TG 52:9

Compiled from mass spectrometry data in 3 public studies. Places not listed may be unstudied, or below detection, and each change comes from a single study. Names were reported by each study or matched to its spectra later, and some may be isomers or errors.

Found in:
- cultured cells (Chaetoceros tenuissimus)	1 study
- leaf (Solanum lycopersicum)	1 study
- ocean water column (microbial community)	1 study